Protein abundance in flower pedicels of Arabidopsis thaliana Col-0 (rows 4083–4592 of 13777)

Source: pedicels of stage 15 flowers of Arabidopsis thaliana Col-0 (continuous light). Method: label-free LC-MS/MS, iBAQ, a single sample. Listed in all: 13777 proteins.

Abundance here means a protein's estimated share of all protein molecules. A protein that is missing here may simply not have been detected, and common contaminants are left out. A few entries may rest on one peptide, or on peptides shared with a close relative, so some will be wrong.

symbol	protein	abundance (ppm)
IMPA6	Importin subunit alpha-6	22
AHL13	AT-hook motif nuclear-localized protein 13	22
PPA4	Soluble inorganic pyrophosphatase 4	22
At5g24840	tRNA (guanine-N(7)-)-methyltransferase	22
SNAP33	SNAP25 homologous protein SNAP33	22
EXLA2	Expansin-like A2	22
LTO1	Thiol-disulfide oxidoreductase LTO1	22
At3g51730	Pulmonary surfactant-associated protein B	22
CYP72A11	Cytochrome P450 72A11	22
At5g06110	Cell division related protein-like	22
ALIS3	ALA-interacting subunit 3	22
RBSK	Ribokinase	22
At4g26790	GDSL esterase/lipase At4g26790	22
RH7	DEAD-box ATP-dependent RNA helicase 7	22
At1g16740	50S ribosomal protein L20	22
At2g24395	Uncharacterized protein	22
PATROL1	Protein unc-13 homolog	22
At4g12130	Putative transferase At4g12130, mitochondrial	22
RBCX2	Chaperonin-like RbcX protein 2, chloroplastic	22
At1g76200	NADH dehydrogenase [ubiquinone] 1 beta subcomplex subunit 2	22
At5g11580	Regulator of chromosome condensation (RCC1) family protein	22
CYP71B37	Cytochrome P450 71B37	22
ARC6	Protein ACCUMULATION AND REPLICATION OF CHLOROPLASTS 6, chloroplastic	22
At1g66530	Arginine--tRNA ligase, cytoplasmic	22
At2g18910	Hydroxyproline-rich glycoprotein family protein	22
P4H7	Probable prolyl 4-hydroxylase 7	22
CTF2B		22
At4g15770	At4g15770	22
At4g32930	Uncharacterized protein	22
At3g27500	Cysteine/Histidine-rich C1 domain family protein	22
SCPL8	Serine carboxypeptidase-like 8	22
GNAT7	GCN5-related N-acetyltransferase 7, chloroplastic	22
IQD32	Protein IQ-DOMAIN 32	22
At5g64816	Uncharacterized protein At5g64816	22
SCPL48	Serine carboxypeptidase-like 48	22
At5g18250	Transmembrane protein	21
COAD	Phosphopantetheine adenylyltransferase	21
At4g26550	Vesicle transport protein	21
At5g49540	ER membrane protein complex subunit 6	21
EIF4B3	Eukaryotic translation initiation factor 4B3	21
BETAC-AD	Beta-adaptin-like protein C	21
At1g66520	Methionyl-tRNA formyltransferase, mitochondrial	21
FREE1	Protein FREE1	21
PAM68	Protein PAM68, chloroplastic	21
NUDT2	Nudix hydrolase 2	21
PBE2	Proteasome subunit beta type-5-B	21
At1g20430	Uncharacterized protein	21
AT5G35430		21
At3g05100	Methyltransferase type 12 domain-containing protein	21
At1g28510	(thale cress) hypothetical protein	21
AT1G25570		21
At4g20150	Excitatory amino acid transporter	21
At4g19150	Ankyrin repeat family protein	21
At1g51730	Ubiquitin-conjugating enzyme family protein	21
GXM3	Glucuronoxylan 4-O-methyltransferase 3	21
At5g34940	Heparanase-like protein 3	21
At3g09800	Coatomer subunit zeta-2	21
CIPK9	CBL-interacting serine/threonine-protein kinase 9	21
EXPA13	Expansin-A13	21
MSSP2	Monosaccharide-sensing protein 2	21
At5g14120	(thale cress) hypothetical protein	21
At3g28720	(thale cress) hypothetical protein	21
At2g21290	Small ribosomal subunit protein bTHXm	21
RDL2	Probable cysteine protease RDL2	21
VAMP714	Vesicle-associated membrane protein 714	21
ZFN1	Zinc finger CCCH domain-containing protein 33	21
U2AF35B	Splicing factor U2af small subunit B	21
At3g18760	Translation elongation factor EF1B/ribosomal protein S6 family protein	21
SOT11	Cytosolic sulfotransferase 11	21
At4g11790	Uncharacterized protein AT4g11790	21
VAMP727	Vesicle-associated membrane protein 727	21
SEC23D	Protein transport protein SEC23 D	21
LARP6B	La-related protein 6B	21
SAE1B-2		21
TKL-2	Transketolase-2, chloroplastic	21
At4g02480	Uncharacterized protein At4g02480	21
AIG2LC	AIG2-like protein C	21
RH5	DEAD-box ATP-dependent RNA helicase 5	21
TOC132	Translocase of chloroplast 132, chloroplastic	21
WHY2	Single-stranded DNA-binding protein WHY2, mitochondrial	21
At5g46420	Uncharacterized protein At5g46420	21
At5g38890	At5g38890	21
RPP13L4	Disease resistance RPP13-like protein 4	21
HDT4	Histone deacetylase HDT4	21
GPX5	Probable glutathione peroxidase 5	21
UEV1A	Ubiquitin-conjugating enzyme E2 variant 1A	21
At3g63260	non-specific serine/threonine protein kinase	21
PRE6	Transcription factor PRE6	21
WDR5A	COMPASS-like H3K4 histone methylase component WDR5A	21
EMB1187	Probable ethanolamine kinase	21
HIPP07	Heavy metal-associated isoprenylated plant protein 7	21
RS31	Serine/arginine-rich splicing factor RS31	21
SNX2A	Sorting nexin 2A	21
PMD1	Peroxisomal and mitochondrial division factor 1	21
At5g40190	RNA ligase/cyclic nucleotide phosphodiesterase family protein	21
MGD1	Monogalactosyldiacylglycerol synthase 1, chloroplastic	21
FKFBP	6-phosphofructo-2-kinase/fructose-2,6-bisphosphatase	21
SPT16	FACT complex subunit SPT16	21
HRD3A	ERAD-associated E3 ubiquitin-protein ligase component HRD3A	21
TRM112A	Multifunctional methyltransferase subunit TRM112 homolog A	21
SS4	Probable starch synthase 4, chloroplastic/amyloplastic	21
At2g39750	Probable methyltransferase PMT11	21
TIC21	Protein TIC 21, chloroplastic	21
At5g62210	Embryo-specific protein 3	21
emb2742		21
AT5G62360		21
JOX3	Jasmonate-induced oxygenase 3	21
EXO	Protein EXORDIUM	21
HMA1	Probable cadmium/zinc-transporting ATPase HMA1, chloroplastic	21
KIN14B	Kinesin-like protein KIN-14B	21
At1g80930	At1g80930/F23A5_23	21
DRP3B	Dynamin-related protein 3B	21
CIP1	COP1-interactive protein 1	21
At3g09540	Pectate lyase	21
SEC23A	Protein transport protein SEC23 A	21
At1g25420	Uncharacterized protein At1g25420	21
At5g58100	Transmembrane protein	21
COG4	Conserved oligomeric Golgi complex subunit 4	21
CXE4	Probable carboxylesterase 4, mitochondrial	21
KING1	SNF1-related protein kinase regulatory subunit gamma-1	21
PAP29	Probable inactive purple acid phosphatase 29	21
SYP51	Syntaxin-51	21
LIG1	DNA ligase 1	21
DCL	Protein DCL homolog, chloroplastic	21
RABA4B	Ras-related protein RABA4b	21
At2g02570	Nucleic acid binding/RNA binding protein	21
At1g06900	Nardilysin-like	21
GLCNAC1PUT2	UDP-N-acetylglucosamine diphosphorylase 2	21
At4g04200	Signal peptidase complex subunit 2	21
HEN2	DExH-box ATP-dependent RNA helicase DExH10	21
IMPDH	Inosine-5'-monophosphate dehydrogenase 1	21
DEK1	DEK domain-containing chromatin-associated protein 1	21
At3g24040	Glycosyltransferase	21
ACP3	Acyl carrier protein 3, chloroplastic	21
IPI:F1		21
PUX8	Plant UBX domain-containing protein 8	21
At2g19790	AP-4 complex subunit sigma	21
At3g61180	RING-type E3 ubiquitin transferase	21
CCB3	Protein COFACTOR ASSEMBLY OF COMPLEX C SUBUNIT B CCB3, chloroplastic	20
PAT24	Protein S-acyltransferase 24	20
At2g25800	(thale cress) hypothetical protein	20
At4g08350	Putative transcription elongation factor SPT5 homolog 1	20
AT3G01740		20
At1g07700	Thioredoxin-like 4, chloroplastic	20
BSK3	Serine/threonine-protein kinase BSK3	20
AT3G07750		20
AT5G66860		20
EGY1	Probable zinc metalloprotease EGY1, chloroplastic	20
AT4G17140		20
RPL24C	Probable ribosome biogenesis protein RLP24	20
At2g38840	Putative guanylate binding protein	20
AT3G56750		20
MAN6	Mannan endo-1,4-beta-mannosidase 6	20
GSTF4	Glutathione S-transferase F4	20
At5g53180	Polypyrimidine tract-binding protein homolog 2	20
CBP20	Nuclear cap-binding protein subunit 2	20
At3g13160	Small ribosomal subunit protein mS79 (rPPR3b)	20
SCPL7	Serine carboxypeptidase-like 7	20
VPS41	Vacuolar protein sorting-associated protein 41 homolog	20
FPGS2	Folylpolyglutamate synthase	20
At1g14010	Transmembrane emp24 domain-containing protein p24delta7	20
ATHB-9	Homeobox-leucine zipper protein ATHB-9	20
At5g09300	2-oxoisovalerate dehydrogenase subunit alpha 2, mitochondrial	20
NAGLU	Alpha-N-acetylglucosaminidase	20
At3g60440	Phosphoglycerate mutase family protein	20
At1g15730	At1g15730/F7H2_7	20
At5g62840	Phosphoglycerate mutase family protein	20
NRP2	NAP1-related protein 2	20
CuAOzeta	Amine oxidase [copper-containing] zeta, peroxisomal	20
At4g38040	AT4G38040 protein	20
FKBP65	Peptidyl-prolyl cis-trans isomerase FKBP65	20
At3g07810	Putative RNA-binding protein	20
Z-ISO	15-cis-zeta-carotene isomerase, chloroplastic	20
LACS7	Long chain acyl-CoA synthetase 7, peroxisomal	20
C/VIF1	Cell wall / vacuolar inhibitor of fructosidase 1	20
At1g19110	Inter-alpha-trypsin inhibitor heavy chain-like protein	20
AT5G17440		20
AT5G51410		20
AK1	Aspartokinase 1, chloroplastic	20
GPT1	Glucose-6-phosphate/phosphate translocator 1, chloroplastic	20
NFD3	Small ribosomal subunit protein uS11m	20
At5g47540	Putative MO25-like protein At5g47540	20
CITRX	Thioredoxin-like protein CITRX, chloroplastic	20
At1g09920	TRAF-type domain-containing protein	20
COX19-2		20
At2g42770	Expressed protein	20
NIFU3	NifU-like protein 3, chloroplastic	20
FTSHI2	Probable inactive ATP-dependent zinc metalloprotease FTSHI 2, chloroplastic	20
KCS9	3-ketoacyl-CoA synthase 9	20
At4g34480	Glucan endo-1,3-beta-glucosidase 7	20
At5g52420	DUF7733 domain-containing protein	20
CYP71B28	Cytochrome P450 71B28	20
MKK3	Mitogen-activated protein kinase kinase 3	20
At3g09350	Fes1A	20
RBP47B	Polyadenylate-binding protein RBP47B	20
ORRM2	Organelle RRM domain-containing protein 2, mitochondrial	20
At3g19240	Dem protein	20
At3g25700	Eukaryotic aspartyl protease family protein	20
MOR1	Protein MOR1	20
AHL11	AT-hook motif nuclear-localized protein 11	20
AT4G30720		20
POT3	Potassium transporter 3	20
RTM2	Protein RESTRICTED TEV MOVEMENT 2	20
MUB3	Membrane-anchored ubiquitin-fold protein 3	20
HERK1	Receptor-like protein kinase HERK 1	20
At1g47970	At1g47970	20
At5g57700	Sialidase domain-containing protein	20
At1g65670	Cytochrome P450	20
At4g38890	tRNA-dihydrouridine(47) synthase [NAD(P)(+)]-like	20
At3g12010	C18orf8	20
RTNLB8	Reticulon-like protein B8	20
AP5M	AP-5 complex subunit mu	20
SCD1	DENN domain and WD repeat-containing protein SCD1	20
At3g16580	F-box/kelch-repeat protein At3g16580	20
At1g15200	Pinin/SDK/MemA protein domain-containing protein	20
HOS15	WD40 repeat-containing protein HOS15	20
SIRB	Sirohydrochlorin ferrochelatase, chloroplastic	20
At3g19508	LYR motif-containing protein At3g19508	20
KAT1	3-ketoacyl-CoA thiolase 1, peroxisomal	20
MOCS2	Molybdopterin synthase catalytic subunit	20
CYP21-1	Peptidyl-prolyl cis-trans isomerase CYP21-1	20
At2g41600	Mitochondrial glycoprotein family protein	20
TON2	Probable serine/threonine-protein phosphatase 2A regulatory subunit B'' subunit TON2	20
At2g37050	Putative receptor-like protein kinase	20
ATAB2	Protein TAB2 homolog, chloroplastic	20
CYP71B6	Cytochrome P450 71B6	20
PRR1	Pinoresinol reductase 1	20
At5g24460	Uncharacterized protein	20
CBSCBSPB4		20
DABB1	Stress-response A/B barrel domain-containing protein DABB1	20
CPK1	Calcium-dependent protein kinase 1	20
FTSHI5	Probable inactive ATP-dependent zinc metalloprotease FTSHI 5, chloroplastic	19
MSRB3	Peptide methionine sulfoxide reductase B3	19
TOM2A	Tobamovirus multiplication protein 2A	19
ABCB2	ABC transporter B family member 2	19
CLPF	Clp protease adapter protein ClpF, chloroplastic	19
KINB2	SNF1-related protein kinase regulatory subunit beta-2	19
At5g50840	Alpha-taxilin-like protein	19
OFUT1	O-fucosyltransferase 1	19
At5g03900	Uncharacterized protein At5g03900, chloroplastic	19
At4g34412	At4g34412	19
At1g80890	(thale cress) hypothetical protein	19
At1g36050	Uncharacterized protein At1g36050	19
At3g21360	Clavaminate synthase-like protein At3g21360	19
GC5	Golgin candidate 5	19
LIS	U4/U6 small nuclear ribonucleoprotein PRP4-like protein	19
At2g12462	Sterile alpha motif (SAM) domain protein	19
TFCE	Tubulin-folding cofactor E	19
PYM	Partner of Y14 and mago	19
At4g15640	Adenylyl cyclase	19
At3g26560	Probable pre-mRNA-splicing factor ATP-dependent RNA helicase DEAH5	19
VIII-1	Myosin-1	19
DJ1F	DJ-1 protein homolog F	19
AT3G51610		19
ABCG32	ABC transporter G family member 32	19
FLA10	Fasciclin-like arabinogalactan protein 10	19
YBEY	Endoribonuclease YBEY, chloroplastic	19
EIF4G	Eukaryotic translation initiation factor 4G	19
RABG3D	Ras-related protein RABG3d	19
At5g19050	Uncharacterized protein	19
LSM6A	Sm-like protein LSM6A	19
PUX7	Plant UBX domain-containing protein 7	19
RECA	DNA repair protein recA homolog 1, chloroplastic	19
MDN1	Midasin	19
THY-1	Bifunctional dihydrofolate reductase-thymidylate synthase 1	19
At2g22122	At2g22122	19
At5g66230	Chalcone-flavonone isomerase family protein	19
SUN2	SUN domain-containing protein 2	19
ADF4	Actin-depolymerizing factor 4	19
IWS1	Protein IWS1 homolog 1	19
At3g26960	Pollen Ole e 1 allergen and extensin family protein	19
KIN11	SNF1-related protein kinase catalytic subunit alpha KIN11	19
At3g22220	HAT transposon superfamily	19
At2g20920	(thale cress) hypothetical protein	19
At1g29700	(thale cress) hypothetical protein	19
At1g59960	NADP-dependent oxidoreductase domain-containing protein	19
At1g75560	CCHC-type domain-containing protein	19
ROPGAP7	Rho GTPase-activating protein 7	19
RPS17C	Small ribosomal subunit protein eS17x	19
LRR-RLK	Probable leucine-rich repeat receptor-like serine/threonine-protein kinase At3g14840	19
At5g59480	Putative ripening-related protein-like	19
At2g37240	Thioredoxin-like protein AAED1, chloroplastic	19
RABA1D	Ras-related protein RABA1d	19
SMC3	Structural maintenance of chromosomes protein 3	19
At1g76020	Thioredoxin-like fold domain-containing protein	19
At3g63000	NPL4-like protein 1	19
ABC1K3	Protein ACTIVITY OF BC1 COMPLEX KINASE 3, chloroplastic	19
AT1G25211		19
AT3G56010		19
SYP61	Syntaxin-61	19
RPL2-N	Large ribosomal subunit protein uL2mz, N-terminal part	19
At1g24610	(thale cress) hypothetical protein	19
TIP41L	TIP41-like protein	19
MEX1	Maltose excess protein 1, chloroplastic	19
At1g47640	BOS complex subunit TMEM147	19
GNA1	Glucosamine 6-phosphate N-acetyltransferase	19
At2g44230	At2g44230/F4I1.4	19
CIP7	COP1-interacting protein 7	19
HGL1		19
At4g13500	At4g13500	19
PAGR	Protein PECTIC ARABINOGALACTAN SYNTHESIS-RELATED	19
TYRAAT2	Arogenate dehydrogenase 2, chloroplastic	19
HDA5	Histone deacetylase 5	19
At2g04690	Pyridoxamine 5'-phosphate oxidase family protein	19
At4g18465	Probable pre-mRNA-splicing factor ATP-dependent RNA helicase DEAH9	19
At1g26450	Carbohydrate-binding X8 domain-containing protein	19
At4g09520	Uncharacterized protein AT4g09520	19
At4g00560	NAD(P)-binding Rossmann-fold superfamily protein	19
At1g12850	At1g12850/F13K23_8	19
FTSHI4	Probable inactive ATP-dependent zinc metalloprotease FTSHI 4, chloroplastic	19
CYP86A2	Cytochrome P450 86A2	19
At5g17190	Endoplasmic reticulum transmembrane protein	19
RFC3	Replication factor C subunit 3	19
At2g31710	Vacuolar ATPase assembly integral membrane protein VMA21 homolog	19
VHA-a1	V-type proton ATPase subunit a1	19
CDS5	Phosphatidate cytidylyltransferase 5, chloroplastic	19
NOP2A	25S rRNA (cytosine-C(5))-methyltransferase NOP2A	19
NUDT23	Nudix hydrolase 23, chloroplastic	19
At1g75460	ATP-dependent protease La (LON) domain protein	19
At5g52780	Uncharacterized protein PAM68-like	19
CDC25	Dual specificity phosphatase Cdc25	19
At3g07180	GPI transamidase component PIG-S-like protein	19
At5g27390	PsbP C-terminal domain-containing protein	19
At5g63670	Transcription elongation factor SPT4 homolog 2	19
VPS35C	Vacuolar protein sorting-associated protein 35C	19
At4g24810	Uncharacterized protein At4g24810	19
At3g08680	Probable inactive receptor kinase At3g08680	19
RAF24	RAF-like serine/threonine-protein kinase 24	19
LAMP1	Probable glutamate carboxypeptidase LAMP1	19
At5g12240	Uncharacterized protein	19
USPL1	BURP domain protein USPL1	19
CSN8	COP9 signalosome complex subunit 8	19
ATS3B	Embryo-specific protein ATS3B	19
At3g05070	At3g05070	19
At2g35790	(thale cress) hypothetical protein	19
CPSF100	Cleavage and polyadenylation specificity factor subunit 2	19
GNL1	ARF guanine-nucleotide exchange factor GNL1	19
PEP	RNA-binding KH domain-containing protein PEPPER	19
SBT2.1	Subtilisin-like protease SBT2.1	19
SF1	Splicing factor-like protein 1	19
FTCD-L	Formiminotransferase cyclodeaminase-like protein	19
RH20	DEAD-box ATP-dependent RNA helicase 20	19
RPN3B	26S proteasome non-ATPase regulatory subunit 3 homolog B	19
AT3G56430		19
IPS3	Probable inositol 3-phosphate synthase isozyme 3	19
NHL1	NDR1/HIN1-like protein 1	19
XTH8	Probable xyloglucan endotransglucosylase/hydrolase protein 8	19
RBX1A	RING-box protein 1a	19
At5g14720	Uncharacterized protein At5g14720	19
VIP2	Inositol hexakisphosphate and diphosphoinositol-pentakisphosphate kinase VIP2	18
B3GALT12	Probable beta-1,3-galactosyltransferase 12	18
HDA19	Histone deacetylase 19	18
UGT71B7	UDP-glycosyltransferase 71B7	18
At2g35736	Uncharacterized protein	18
TOM7-1	Mitochondrial import receptor subunit TOM7-1	18
At5g65950	Uncharacterized protein At5g65950	18
At3g47000	Glycosyl hydrolase family protein	18
TPR4	Topless-related protein 4	18
TATC	Sec-independent protein translocase protein TATC, chloroplastic	18
VTI12	Vesicle transport v-SNARE 12	18
At2g19780	Cell wall hydroxyproline-rich glycoprotein	18
AT5G42090		18
HDA15	Histone deacetylase 15	18
SPS2	Probable sucrose-phosphate synthase 2	18
TIM22-3	Mitochondrial import inner membrane translocase subunit TIM22-3	18
LLG1	GPI-anchored protein LLG1	18
GAMMACAL2	Gamma carbonic anhydrase-like 2, mitochondrial	18
At2g38610	KH domain-containing protein At2g38610	18
At5g03370	acylphosphatase	18
GCD1	Small ribosomal subunit protein mS75	18
NIP1-1	Aquaporin NIP1-1	18
PDIL2-2	Protein disulfide-isomerase like 2-2	18
At5g10050	3-oxoacyl-[acyl-carrier-protein] reductase	18
CLPD	Chaperone protein ClpD, chloroplastic	18
BBD1	Bifunctional nuclease 1	18
At5g54450	KIB1-4 beta-propeller domain-containing protein	18
At5g66550	Maf-like protein	18
SDC	Serine decarboxylase	18
At3g25440	Uncharacterized CRM domain-containing protein At3g25440, chloroplastic	18
At3g06040	Ribosomal protein L12/ ATP-dependent Clp protease adaptor protein ClpS family protein	18
PATL6	Patellin-6	18
UGT90A1	UDP-glycosyltransferase 90A1	18
PVA42	Vesicle-associated protein 4-2	18
At3g25545	AT3g25550/MWL2_17	18
At3g07170	AT3G07170 protein	18
CID11	Polyadenylate-binding protein-interacting protein 11	18
AT5G08450		18
DMR6	Protein DOWNY MILDEW RESISTANCE 6	18
At2g39670	Radical SAM superfamily protein	18
RER1A	Protein RER1A	18
At4g17280	Cytochrome b561 and DOMON domain-containing protein At4g17280	18
AL7	PHD finger protein ALFIN-LIKE 7	18
At3g58660	(thale cress) hypothetical protein	18
At5g48335	At5g48335	18
BAK1	BRASSINOSTEROID INSENSITIVE 1-associated receptor kinase 1	18
AT3G11450		18
At3g21540	Putative WD-repeat protein	18
HGO	Homogentisate 1,2-dioxygenase	18
TSBtype2		18
At3g28700	Protein arginine methyltransferase NDUFAF7	18
At3g08930	LIMR family protein At3g08930	18
At1g75220	Sugar transporter ERD6-like 6	18
CPSF160	Cleavage and polyadenylation specificity factor subunit 1	18
ISA2	Isoamylase 2, chloroplastic	18
At4g15930	Dynein light chain	18
MSRA5	Peptide methionine sulfoxide reductase A5	18
BT1	Adenine nucleotide transporter BT1, chloroplastic/mitochondrial	18
At1g33780	Electron transporter, putative (DUF179)	18
CBSDUF2	DUF21 domain-containing protein At4g14230	18
At1g79390	(thale cress) hypothetical protein	18
BXL1	Beta-D-xylosidase 1	18
HSP90-4	Heat shock protein 90-4	18
TOL3	TOM1-like protein 3	18
At5g56420	F-box/FBD/LRR-repeat protein At5g56420	18
At4g40042	Signal peptidase complex subunit 1	18
At2g24440	(thale cress) hypothetical protein	18
At4g22360	SWIB complex BAF60b domain-containing protein	18
XTH19	Xyloglucan endotransglucosylase/hydrolase protein 19	18
At2g04900	Transmembrane protein 256 homolog	18
BOLA1	Protein BOLA1, chloroplastic	18
CDC73	Protein CDC73 homolog	18
LARP6A	La-related protein 6A	18
SPK1	Guanine nucleotide exchange factor SPIKE 1	18
At1g32160	At1g32160/F3C3_6	18
PDV2	Plastid division protein PDV2	18
AT1G80620		18
RZ1C	Glycine-rich RNA-binding protein RZ1C	18
MS3	5-methyltetrahydropteroyltriglutamate--homocysteine methyltransferase 3, chloroplastic	18
At3g50790	Putative LEA protein	18
UMK1	Probable UMP-CMP kinase 1	18
At1g05270	(thale cress) hypothetical protein	18
At1g75510	At1g75700	18
At4g23470	PLAC8 family protein	18
At5g41770	Crooked neck protein, putative / cell cycle protein	18
HPD	4-hydroxyphenylpyruvate dioxygenase	18
At4g03200	Uncharacterized protein At4g03200	18
PCK2	Phosphoenolpyruvate carboxykinase (ATP) 2	18
GFA2	Chaperone protein dnaJ GFA2, mitochondrial	18
At2g16860	Pre-mRNA-splicing factor SYF2	18
RDM16	Protein RDM16	18
UMK2	Probable UMP-CMP kinase 2	18
PNSL2	Photosynthetic NDH subunit of lumenal location 2, chloroplastic	18
PEX5	Peroxisome biogenesis protein 5	18
At3g44190	FAD/NAD(P)-binding oxidoreductase family protein	18
At4g24805	(thale cress) hypothetical protein	18
RPL3B	Large ribosomal subunit protein uL3m	18
At5g62290	Chloride conductance regulatory protein ICln	18
FMOGS-OX5	Flavin-containing monooxygenase FMO GS-OX5	18
VPS18	Vacuolar sorting protein 18	18
At3g17900	AT3g17900/MEB5_12	18
At4g27740	Protein yippee-like At4g27740	18
At4g28740	LOW PSII ACCUMULATION-like protein	18
MAEA	Protein MAEA homolog	18
COG6	Conserved oligomeric Golgi complex subunit 6	18
OXA1L	Mitochondrial inner membrane protein OXA1-like	18
ECH	Golgi apparatus membrane protein-like protein ECHIDNA	18
TPR2	Topless-related protein 2	17
At3g09860	Uncharacterized protein	17
BIG	Auxin transport protein BIG	17
At2g23120	Expressed protein	17
At1g15270	Uncharacterized protein At1g15270	17
XRN3	5'-3' exoribonuclease 3	17
HISN5A	Imidazoleglycerol-phosphate dehydratase 1, chloroplastic	17
PCMP-H17	Pentatricopeptide repeat-containing protein At5g44230	17
LCKB2	Sphingoid long-chain bases kinase 2, mitochondrial	17
SYNC2	Asparagine--tRNA ligase, cytoplasmic 2	17
PP7	Serine/threonine-protein phosphatase 7	17
At1g26300	BSD domain-containing protein	17
SP1L2	Protein SPIRAL1-like 2	17
At3g24360	3-hydroxyisobutyryl-CoA hydrolase-like protein 4, mitochondrial	17
At4g36440	G-protein coupled receptor	17
RPL35AC	Large ribosomal subunit protein eL33y	17
CYP21-3	Peptidyl-prolyl cis-trans isomerase CYP21-3, mitochondrial	17
RALFL22	Protein RALF-like 22	17
At2g25355	Ribosomal RNA-processing protein 40	17
At5g52950	LIM domain protein	17
At1g01730	T1N6.14 protein	17
At5g48370	HotDog ACOT-type domain-containing protein	17
XCP1	Cysteine protease XCP1	17
URGT1	UDP-rhamnose/UDP-galactose transporter 1	17
P4H3	Probable prolyl 4-hydroxylase 3	17
RH22	DEAD-box ATP-dependent RNA helicase 22	17
VPS45	Vacuolar protein sorting-associated protein 45 homolog	17
At2g46100	(thale cress) hypothetical protein	17
NTL9	Protein NTM1-like 9	17
FLA9	Fasciclin-like arabinogalactan protein 9	17
NSP3	Thiohydroximate-O-sulfate sulfur/sulfate-lyase (nitrile-forming) NSP3	17
ABCI20	ABC transporter I family member 20	17
At5g50100	Uncharacterized protein At5g50100, chloroplastic	17
INVB	Probable alkaline/neutral invertase B	17
ZFWD2	Zinc finger CCCH domain-containing protein 63	17
IMK2	Probably inactive leucine-rich repeat receptor-like protein kinase IMK2	17
LCMT1	Leucine carboxyl methyltransferase 1 homolog	17
At4g10440	Probable methyltransferase PMT17	17
CPK13	Calcium-dependent protein kinase 13	17
ECI2	Enoyl-CoA delta isomerase 2, peroxisomal	17
SR	Serine racemase	17
At3g11560	Uncharacterized protein At3g11560	17
AIR9	187-kDa microtubule-associated protein AIR9	17
MCTP6	Multiple C2 domain and transmembrane region protein 6	17
VPS26A	Vacuolar protein sorting-associated protein 26A	17
AT1G34220		17
At4g12790	GPN-loop GTPase 3	17
At2g38000	Chaperone protein dnaJ-like protein	17
At1g26761	Arabinanase/levansucrase/invertase	17
RPL13AC	Large ribosomal subunit protein uL13x	17
MTP1	Metal tolerance protein 1	17
VHA-d1	V-type proton ATPase subunit d1	17
At3g61080	Protein-ribulosamine 3-kinase, chloroplastic	17
DGK3	Diacylglycerol kinase 3	17